Manganese stress and the metabolome of Streptococcus pneumoniae D39

Wild-type Streptococcus pneumoniae D39 was grown in chemically defined medium with or without excess manganese and harvested in early exponential phase for untargeted metabolite profiling. Pneumococcus imports manganese through the PsaA transporter, and an excess of one transition metal can displace others from enzymes and perturb central metabolism.

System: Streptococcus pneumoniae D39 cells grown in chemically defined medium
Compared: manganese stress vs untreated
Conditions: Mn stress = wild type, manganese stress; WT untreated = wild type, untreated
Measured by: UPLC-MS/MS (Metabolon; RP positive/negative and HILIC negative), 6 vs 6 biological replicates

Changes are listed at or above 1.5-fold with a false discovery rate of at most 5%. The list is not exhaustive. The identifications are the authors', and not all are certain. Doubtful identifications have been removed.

Of 151 compounds tested, 24 were higher and 35 lower in “Mn stress” than in “WT untreated”.

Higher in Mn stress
2-Oxoglutaric acid: 32x, 6/6 agree; 3-Methyl-2-oxobutanoic acid: 24x, 6/6 agree; Glucose: 8.7x, 6/6 agree; Adenylosuccinic acid: 7.4x, 6/6 agree; Pyruvic acid: 7.2x, 6/6 agree; Lactic acid: 7.2x, 6/6 agree; Dihydroxyacetone phosphate: 3.3x, 6/6 agree; Phenylpyruvic acid: 2.6x, 6/6 agree; Ribitol: 2.3x, 6/6 agree; Galactose 1-phosphate: 2.2x, 6/6 agree; Hexose diphosphate: 2.2x, 6/6 agree; Ornithine: 2x, 6/6 agree; Glutamine: 2x, 6/6 agree; 3'-AMP: 2x, 6/6 agree; Phenyllactic acid: 2x, 6/6 agree; 6-Phosphogluconic acid: 2x, 6/6 agree; IMP: 1.8x, 6/6 agree; Ala-Leu: 1.7x, 6/6 agree; S-Adenosylmethionine: 1.6x, 6/6 agree; Proline: 1.6x, 6/6 agree; 5'-Methylthioadenosine: 1.5x, 6/6 agree.
Citrulline: 1.5x, 6/6 agree; myo-Inositol: 1.5x, 6/6 agree; Fumaric acid: 1.5x, 6/6 agree.

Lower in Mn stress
Choline: 16x, 6/6 agree; Ribose 1-phosphate: 8.2x, 6/6 agree; dTDP: 7.6x, 3/3 agree; Xanthosine: 6.6x, 6/6 agree; Orotic acid: 5.8x, 6/6 agree; ADP-ribose: 5x, 6/6 agree; LPG 16:0 (tentative): 5x, 6/6 agree; Adenosine: 4.3x, 6/6 agree; Inosine: 3.8x, 6/6 agree; Oleic acid or Vaccenic acid: 3.5x, 6/6 agree; Ribose: 3.5x, 6/6 agree; Glutathione disulfide: 3.2x, 6/6 agree; CDP-choline: 3x, 6/6 agree; PRPP: 2.7x, 6/6 agree; PG 16:0_18:1: 2.7x, 6/6 agree; Deoxyadenosine: 2.7x, 5/5 agree; Glycerophosphoglycerol: 2.6x, 6/6 agree; Deoxycytidine: 2.5x, 6/6 agree; 3-Hydroxystearic acid: 2.4x, 6/6 agree; Guanosine: 2.3x, 6/6 agree; 3-Hydroxyhexadecanoic acid: 2.3x, 6/6 agree; Palmitoleic acid: 2.1x, 6/6 agree; Cytosine: 2x, 6/6 agree; UDP: 1.9x, 6/6 agree.
FA 14:1: 1.8x, 6/6 agree; Nicotinic acid adenine dinucleotide: 1.8x, 6/6 agree; Deoxyguanosine: 1.8x, 6/6 agree; Pantothenic acid: 1.7x, 6/6 agree; 3-Phosphoglyceric acid: 1.7x, 6/6 agree; UTP: 1.7x, 6/6 agree; Pyridoxamine 5'-phosphate: 1.7x, 6/6 agree; UDP-glucose: 1.7x, 6/6 agree; Pyridoxal: 1.6x, 6/6 agree; Palmitic acid: 1.5x, 6/6 agree.

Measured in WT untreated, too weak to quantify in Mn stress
LPG 18:1 (tentative): 6/6 replicates.

Keto acids rise most under manganese stress, with 2-oxoglutarate and 3-methyl-2-oxobutanoate up more than 20-fold; pyruvate and lactate rise about 7-fold. Choline falls about 16-fold, and several nucleosides (xanthosine, adenosine, inosine, guanosine) and phosphatidylglycerol-related lipids are lower.